# Taurocholic acid

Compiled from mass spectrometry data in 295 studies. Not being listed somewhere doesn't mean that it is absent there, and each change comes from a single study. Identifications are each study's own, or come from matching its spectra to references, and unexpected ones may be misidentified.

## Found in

blood serum (Mus musculus); 38 studies
feces (Mus musculus); 34 studies
blood plasma (Homo sapiens); 32 studies
blood serum (Homo sapiens); 26 studies
liver (Mus musculus); 26 studies
feces (Homo sapiens); 21 studies
cecal contents (Mus musculus); 13 studies
blood serum (Rattus norvegicus); 11 studies
blood plasma (Mus musculus); 7 studies
colon contents (Mus musculus); 7 studies
heart (Mus musculus); 5 studies
blood plasma (Bos taurus); 4 studies
blood plasma (Rattus norvegicus); 4 studies
liver (Rattus norvegicus); 4 studies
intestinal contents (Mus musculus); 3 studies
colon (Mus musculus); 3 studies
blood serum (Sus scrofa); 3 studies
jejunal contents (Sus scrofa); 3 studies
blood serum (Bos taurus); 2 studies
liver (Eleutheronema tetradactylum); 2 studies
blood serum (Gallus gallus); 2 studies
intestinal contents (Larimichthys crocea); 2 studies
gastrocnemius muscle (Mus musculus); 2 studies
kidney (Mus musculus); 2 studies
quadriceps muscle (Mus musculus); 2 studies
liver (Oncorhynchus mykiss); 2 studies
blood serum (Ovis aries); 2 studies
cecal content (Rattus norvegicus); 2 studies
blood plasma (Sus scrofa); 2 studies
jejunal contents (Anas platyrhynchos); 1 study
liver (Aquarana catesbeiana); 1 study
liver (Bos grunniens); 1 study
jejunum (Bos grunniens); 1 study
jejunum (Bos grunniens with Escherichia coli); 1 study
jejunum (Bos grunniens with Escherichia coli with Pediococcus pentosaceus); 1 study
feces (Bos taurus); 1 study
blood serum (Canis lupus familiaris); 1 study
blood plasma (Canis lupus familiaris); 1 study
blood serum (Capra hircus); 1 study
hindgut (Cyprinus carpio); 1 study
hindgut (Cyprinus carpio with Aeromonas hydrophila); 1 study
intestine (Eleutheronema tetradactylum); 1 study
feces (Felis catus); 1 study
ileal contents (Gallus gallus); 1 study
cecal contents (Gallus gallus); 1 study
cecum (Gallus gallus); 1 study
subcutaneous adipose tissue (Gallus gallus domesticus); 1 study
umbilical cord blood (Homo sapiens); 1 study
meconium (Homo sapiens); 1 study
liver (Homo sapiens); 1 study
dried blood spot (Homo sapiens); 1 study
kidney (Homo sapiens); 1 study
patient-derived xenograft tumor (Homo sapiens with Mus musculus); 1 study
pancreas (Homo sapiens); 1 study
intestinal contents (Micropterus salmoides); 1 study
duodenal contents (Mus musculus); 1 study
jejunal contents (Mus musculus); 1 study
ileal contents (Mus musculus); 1 study
oral squamous cell carcinoma (Mus musculus); 1 study
heart left ventricle (Mus musculus); 1 study
hepatocellular carcinoma (Mus musculus); 1 study
jejunum (Mus musculus); 1 study
feces (Mus musculus with Limosilactobacillus fermentum); 1 study
bile (Mus musculus); 1 study
skin (Mus musculus); 1 study
feces (Mus musculus with Saccharomyces boulardii); 1 study
colorectal tumor (Mus musculus); 1 study
lung (Mus musculus); 1 study
gut contents (Mus musculus); 1 study
intestinal contents (Mus musculus with Escherichia coli); 1 study
epididymal white adipose tissue (Mus musculus); 1 study
skeletal muscle (Mus musculus); 1 study
visceral white adipose tissue (Mus musculus); 1 study
placenta (Mus musculus); 1 study
blood serum (Mus musculus with Babesia microti); 1 study
brain (Mus musculus); 1 study
blood serum (Oreochromis niloticus); 1 study
blood plasma (Ovis aries); 1 study
colonic contents (Ovis aries); 1 study
feces (Ovis aries); 1 study
feces (Rattus norvegicus); 1 study
colon (Rattus norvegicus); 1 study
ileal contents (Rattus norvegicus); 1 study
esophagus (Rattus norvegicus); 1 study
intestinal contents (Salmo salar); 1 study
intestine (Seriola dumerili); 1 study
jejunal contents (Sus scrofa with Limosilactobacillus reuteri); 1 study
colon contents (Sus scrofa); 1 study
jejunum (Sus scrofa); 1 study
jejunal contents (Sus scrofa with Limosilactobacillus vaginalis); 1 study
liver (Sus scrofa); 1 study
facial skin (microbial community with Mus musculus); 1 study

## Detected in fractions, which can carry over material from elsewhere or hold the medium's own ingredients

duodenum, mucus (Camelus bactrianus); 1 study
jejunum, mucus (Camelus bactrianus); 1 study
ileum, mucus (Camelus bactrianus); 1 study
proximal colon, mucus (Mus musculus); 1 study
mid colon, mucus (Mus musculus); 1 study
coral reef seawater, dissolved fraction (microbial community); 1 study

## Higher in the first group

traumatic ONFH stage III/IV vs healthy controls, in blood plasma of adult humans: 2.1x (n=32)
nano-functionalized LGG (PDMF@LGG) vs saline, on high-choline diet, in serum of male ApoE-/- mice fed a high-choline diet: 2.1x (n=3)
ApcMin/+ vs wild type, both on a high-fat diet, in blood serum of male mice on a 60% high-fat diet: 13x (n=6)
high-fat diet vs standard diet, wild type, in blood serum of adult male C57BL/6J mice: 2.7x (n=4)
end-stage renal disease vs healthy, in blood serum of adults: 3.1x (n=68)
Babesia microti infection, 9 days vs non-infected, in serum of female BALB/c mice: 27x (n=8)
calorie restriction (fasted overnight) vs ad libitum feeding (not fasted), in blood serum of 87-week-old female C57BL/6J mice: 2.7x (n=8)
calorie restriction in two meals (fasted overnight) vs ad libitum feeding (not fasted), in blood serum of 87-week-old female C57BL/6J mice: 2x (n=8)
non-responder vs responder, in serum of mice from a model of immunotherapy resistance in gastrointestinal cancer: 3x (n=9)
high-fat diet vs normal chow, both under normal light/dark cycle, in cecal contents of male C57BL/6J mice: 13x (n=6)
DSS-induced colitis vs normal control, in cecal contents of female C57BL/6N mice: 380x (n=6)
high-fat diet vs normal diet, 12 h, in caecal content of male C57BL/6J mice: 5.6x (n=5)
high-fat diet vs normal diet, 1 day, in caecal content of male C57BL/6J mice: 3.9x (n=5)
high-fat diet vs normal diet, 2 days, in caecal content of male C57BL/6J mice: 4.2x (n=4)
high-fat diet vs normal diet, 3 days, in caecal content of male C57BL/6J mice: 3.8x (n=4); this study has 2 more such comparisons
taurocholic acid (100 µM, 72 h) vs no bile acid, in cultures of Lactobacillus reuteri GZ-1 in MRS medium: 1200x (n=6)
vancomycin vs saline, day 7, in feces of female C57BL/6J mice: 11x (n=5)
linezolid vs saline, day 7, in feces of female C57BL/6J mice: 14x (n=5)
non-absorbable antibiotics vs saline, both after total lung irradiation, in feces of mice: 16x (n=6)
NAFLD-inducing high-fat diet vs normal diet, in feces of mice: 3.6x (n=6)
cefaclor exposure vs no antibiotic, in feces of male C57BL/6J mice: 4.8x (n=10)
antibiotic cocktail (3 days) vs untreated, in faeces of 8-week-old male C57BL/6 mice: 24x (n=38)
inflammatory bowel disease vs healthy controls, in human feces: 30x (n=43)
antibiotic treatment vs untreated, in feces of female C57BL/6J mice: 180x (n=8)
myocardial ischemia-reperfusion (infarct border zone) vs sham, in left ventricular myocardium of male C57BL/6J mice: 1.7x (n=8)
aged (12 months) vs young (8 weeks), both after ischemia-reperfusion injury, in kidneys of male C57BL/6J mice: 2.6x (n=3)
30% inulin fiber diet vs regular diet, in liver of young male C57BL/6J mice: 1.9x (n=5)
4-day antibiotics vs untreated, mid colon, in mucus layer scraped from the mid colon of mice: 6.5x (n=8)
4-day antibiotics vs untreated, proximal colon, in mucus layer scraped from the proximal colon of mice: 5.3x (n=8)

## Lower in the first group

spontaneously hypertensive rats vs Wistar-Kyoto rats, in blood plasma of 40-week-old rats: 2.7x (n=6)
heat stress vs normal control, in blood serum of dairy goats: 4.2x (n=6)
critical vs asymptomatic COVID-19, in serum of adult COVID-19 patients without major comorbidities: 1.6x (n=5)
postnatal day 56 vs postnatal day 21, vehicle-treated, in mid-brain segment including basal ganglia of C57BL/6 mice: 10x (n=6)
gliadin gavage vs vehicle, both with DSS colitis, in cecal contents of male mice with DSS-induced colitis: 4.4x (n=6)
Lactobacillus xujianguonis HT111-2 vs no treatment, both with DSS colitis, in cecal contents of female C57BL/6N mice: 640x (n=6)
Lactobacillus xujianguonis 06-2 vs no treatment, both with DSS colitis, in cecal contents of female C57BL/6N mice: 260x (n=6)
cholestatic jaundice vs healthy, in feces of human infants: 12x (n=16)
cholestatic jaundice vs impaired hepatic function, in feces of human infants: 4.8x (n=25)
doxorubicin (5 mg/kg weekly, 5 weeks) vs saline, in feces of male C57BL/6 mice: 3.9x (n=8)
Malus hupehensis leaf extract (1.68 g/kg, 10 days) vs saline, both with carbon tetrachloride-induced liver injury, in liver of male C57BL/6J mice: 1.6x (n=7)

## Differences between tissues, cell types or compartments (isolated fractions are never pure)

colonic vs duodenal contents, control mice, in Mus musculus: 27x lower (n=6)
ileal vs duodenal Peyer's patches, in Camelus bactrianus mucus: 32x lower (n=6)